## Targeted metabolites in mock-sprayed wheat (Triticum aestivum cv. Alixan) third leaves, 2 days after spraying

Three-week-old wheat plants of a cultivar susceptible to Septoria tritici blotch were sprayed with a mock solution of dilute DMSO and Tween 20, and their third leaves were sampled two days later. Freeze-dried leaves were extracted in methanol and analysed by liquid chromatography–high-resolution mass spectrometry. The analysis targeted a set of known wheat compounds: amino acids, benzoxazinoids, flavonoids, defence hormones and hydroxycinnamic acid amides.

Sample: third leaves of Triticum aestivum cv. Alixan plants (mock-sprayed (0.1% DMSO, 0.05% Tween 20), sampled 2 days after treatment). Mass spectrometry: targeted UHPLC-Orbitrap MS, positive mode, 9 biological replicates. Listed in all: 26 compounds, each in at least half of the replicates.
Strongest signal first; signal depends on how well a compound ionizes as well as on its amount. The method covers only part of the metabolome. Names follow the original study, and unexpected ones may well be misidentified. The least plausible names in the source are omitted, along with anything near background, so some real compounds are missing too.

| Compound | Found in |
| --- | --- |
| Glutamic acid | 9/9 |
| Valine | 9/9 |
| Phenylalanine | 9/9 |
| Aspartic acid | 9/9 |
| Isoleucine | 9/9 |
| Glutamine | 9/9 |
| Tyrosine | 9/9 |
| Tryptophan | 9/9 |
| Asparagine | 9/9 |
| Threonine | 9/9 |
| Tricin | 9/9 |
| Methionine | 9/9 |
| Arginine | 9/9 |
| Lysine | 9/9 |
| 4-Hydroxycinnamoylagmatine | 9/9 |
| Methyl salicylate | 9/9 |
| Jasmonic acid | 9/9 |
| 10-OPDA | 9/9 |
| Feruloylputrescine | 9/9 |
| Salicylic acid | 9/9 |
| Hydroxyproline | 9/9 |
| Histidine | 9/9 |
| N-Feruloylcadaverine | 7/9 |
| Abscisic acid glucose ester | 9/9 |
| Abscisic acid | 9/9 |
| Sinapoylputrescine | 7/9 |

Free amino acids give the strongest signals, led by glutamic acid and valine, while the flavone tricin and the hydroxycinnamic acid amides are far weaker. Electrospray response differs widely between compounds, so ranks across chemical classes are only a rough guide to amounts.